Title: Lipids of wild-type Schizosaccharomyces pombe cells by positive-ion LC-MS

Wild-type fission yeast cells were collected by filtration and quenched in cold methanol. Their lipids were extracted with tert-butyl methyl ether and butanol and profiled by reversed-phase LC-MS in positive-ion mode. These cells are the reference for a study of Cwh43, a conserved ER and plasma-membrane protein thought to attach ceramide to GPI-anchored proteins.

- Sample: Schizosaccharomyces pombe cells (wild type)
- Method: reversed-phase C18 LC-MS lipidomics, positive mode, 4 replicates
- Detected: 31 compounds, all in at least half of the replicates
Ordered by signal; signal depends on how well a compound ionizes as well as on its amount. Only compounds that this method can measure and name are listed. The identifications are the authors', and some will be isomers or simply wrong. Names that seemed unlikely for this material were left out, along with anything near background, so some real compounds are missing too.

PC 36:2; TG 54:3; TG 54:2; PE 36:2; PC 34:2; TG 52:2; TG 54:1; PC 34:1; LPC 18:1; TG 52:1; DG 36:2; PC 32:1; PC 36:1; PE 34:1; TG 48:1; TG 48:2; TG 52:3; PE 34:2; TG 50:1; TG 50:2; DG 34:1; DG 36:1; Ergosteryl oleate; PC 32:2; DG 34:2; PE 36:1; LPC 16:0; DG 32:1; PE 32:1.
Cer 44:0;O3; LPC 18:0.

Species whose chain compositions match C18 fatty acids lead the list, notably PC 36:2 and PE 36:2 (two C18 chains) and the TG 54 series (three), which fits the oleate-rich fatty acids of fission yeast. Storage lipids appear as triacylglycerols and ergosteryl oleate, and a trihydroxylated very-long-chain ceramide represents sphingolipids. Positive-ion mode favours choline lipids and neutral glycerolipids, so rankings across lipid classes reflect ionization as well as amount.